Lipids detected in mouse embryonic fibroblasts by negative-mode reverse-phase LC-MS

Lipids were extracted from cultured mouse embryonic fibroblasts, both wild-type and lacking OPA1, and analysed by reverse-phase liquid chromatography with high-resolution mass spectrometry in negative ion mode. OPA1 is a dynamin-like GTPase of the inner mitochondrial membrane that controls mitochondrial fusion, cristae structure and energetics, and it has been linked to susceptibility to ferroptosis, a form of cell death driven by lipid peroxidation. This page lists the lipid species identified across all samples together.

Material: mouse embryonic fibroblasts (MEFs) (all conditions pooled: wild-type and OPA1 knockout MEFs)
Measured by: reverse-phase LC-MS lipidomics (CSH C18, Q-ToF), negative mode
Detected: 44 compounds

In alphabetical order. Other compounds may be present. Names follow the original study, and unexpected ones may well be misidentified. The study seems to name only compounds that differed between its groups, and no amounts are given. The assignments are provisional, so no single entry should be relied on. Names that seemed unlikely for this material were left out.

Cer 18:1;O2/24:0
Cer 18:1;O2/24:1
FA 18:1
FA 20:2
FA 20:4
HexCer 18:1;O2/16:0
HexCer 42:1;O2
HexCer 42:2;O2
LPC 18:1
LPC 20:4
LPC 22:6
LPC O-16:0
LPE 18:0
LPE 18:1
LPI 18:0
PC 16:0_18:2
PC 16:0_20:3
PC 16:1_18:0
PC 16:1_20:4
PC 18:0_18:1
PC 18:0_20:3
PC 18:1_18:1
PC 18:1_18:2
PC O-16:0_22:4
PC O-38:6
PE 16:0_20:3
PE 16:1_18:0
PE 18:0_18:1
PE 18:0_20:3
PE 18:0_22:6
PE 18:1_18:1
PE P-16:0_18:1
PE P-18:0_22:4
PG 16:1_18:1
PG 18:1_18:1
PG 18:1_18:2
PI 16:0_18:2
PI 16:0_20:3
PI 16:0_20:4
PI 18:0_18:1
PI 18:0_18:2
PI 18:0_20:4
PI 18:1_18:2
Stearic acid

The identifications are mostly glycerophospholipids, including phosphatidylcholines, phosphatidylethanolamines, phosphatidylinositols and phosphatidylglycerols, and lyso forms of the first three, along with ceramides, hexosylceramides and free fatty acids. Several polyunsaturated species carry arachidonoyl (20:4), adrenoyl (22:4) or docosahexaenoyl (22:6) chains, which are the acyl chains most prone to peroxidation in ferroptosis. Ether-linked and plasmalogen species such as PE P-16:0_18:1 and PE P-18:0_22:4 are also present.